== TG 16:0_18:1_22:6 ==

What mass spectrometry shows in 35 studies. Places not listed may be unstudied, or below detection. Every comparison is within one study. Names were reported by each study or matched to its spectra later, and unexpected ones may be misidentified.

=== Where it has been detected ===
liver (Mus musculus); 4 studies
blood plasma (Homo sapiens); 3 studies
blood plasma (Mus musculus); 2 studies
skin (Mus musculus); 2 studies
heart (Mus musculus); 2 studies
brain (Mus musculus); 2 studies
coelomic fluid (Azumapecten farreri); 1 study
kidney marrow (Danio rerio); 1 study
cultured cells (Emiliania huxleyi); 1 study
cultured cells (Emiliania huxleyi with Emiliania huxleyi virus); 1 study
iPSC-derived brain organoids (Homo sapiens); 1 study
colorectal tumor (Homo sapiens); 1 study
LIM1215 cells (Homo sapiens); 1 study
HEC-1-B cells (Homo sapiens); 1 study
blood serum (Homo sapiens); 1 study
gingiva (Homo sapiens); 1 study
HepG2 cells (Homo sapiens); 1 study
OVCAR-8 cells (Homo sapiens); 1 study
786-O cells (Homo sapiens); 1 study
PANC-1 cells (Homo sapiens); 1 study
skin wound (Mus musculus); 1 study
hepatocytes (Mus musculus); 1 study
renal proximal tubule cells (Mus musculus); 1 study
kidney (Mus musculus); 1 study
retina (Mus musculus); 1 study
alveolar macrophages (Mus musculus); 1 study
left ventricle (Papio anubis); 1 study
liver (Sus scrofa); 1 study

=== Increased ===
GM-CSF bone marrow-derived dendritic cells from C57BL/6J mice | HSV-1 infection (18 h) vs mock | 3x (n=5)
interscapular brown adipose tissue of mice | high-MUFA diet vs low-fat diet, both at room temperature | 2.2x (n=5)
human HepG2 hepatoma cells | palmitate (0.25 mM, 24 h) vs untreated | 2.8x (n=3)
human OVCAR-8 ovarian carcinoma cells | MMD knockout vs non-targeting control | 2.3x (n=3)
human SU-DHL-6 diffuse large B cell lymphoma cells | ferrostatin-1 plus IKE vs IKE alone (24 h) | 1.7x (n=3)

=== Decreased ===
human SU-DHL-6 diffuse large B cell lymphoma cells | 1 µM IKE vs DMSO (24 h) | 1.7x (n=3)